**Cer 18:1;O2/22:1**

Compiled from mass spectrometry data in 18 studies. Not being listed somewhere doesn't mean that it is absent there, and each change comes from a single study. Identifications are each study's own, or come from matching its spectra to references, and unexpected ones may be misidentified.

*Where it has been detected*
  liver (Mus musculus) | 4 studies
  blood (Homo sapiens) | 1 study
  blood plasma (Homo sapiens) | 1 study
  HEK293T cells (Homo sapiens) | 1 study
  786-O xenograft tumor (Homo sapiens with Mus musculus) | 1 study
  blood serum (Homo sapiens) | 1 study
  AGS cells (Homo sapiens) | 1 study
  AGS cells (Homo sapiens with Human gammaherpesvirus 4) | 1 study
  EO771 cells (Mus musculus) | 1 study
  skin (Mus musculus) | 1 study
  colon (Mus musculus) | 1 study
  milk (Mus musculus) | 1 study
  blood serum (Mus musculus) | 1 study
  brain (Mus musculus) | 1 study
  bone marrow-derived megakaryocytes (Mus musculus) | 1 study
  blubber (Tursiops truncatus) | 1 study

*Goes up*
  human AGS gastric carcinoma cells; C6-ceramide vs DMSO, EBV-infected cells: 2.2x (n=3)
  blood serum of adult male C57BL/6J mice; high-fat diet vs standard diet, wild type: 2.1x (n=4)
  GM-CSF bone marrow-derived dendritic cells from C57BL/6J mice; HSV-1 infection (18 h) vs mock: 1.8x (n=5)
  mouse EO771 breast cancer cells; palmitoleic acid (5 µM, 2 days) vs DMSO: 5x (n=3)

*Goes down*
  human AGS gastric carcinoma cells; Epstein-Barr virus infected vs uninfected, both untreated: 1.8x (n=3)
  SV40 large T-immortalized mouse embryonic fibroblasts; A769662 (8 h) vs DMSO: 1.9x (n=3)
  SV40 large T-immortalized mouse embryonic fibroblasts; A769662 plus erastin vs erastin alone (8 h): 2x (n=3)
  liver of young male C57BL/6J mice; 30% inulin fiber diet vs regular diet: 5.1x (n=5)
  liver of mice; female vs male, both XY sex chromosomes: 2.8x (n=11)
  liver of mice; female vs male, both XX sex chromosomes: 2.8x (n=10)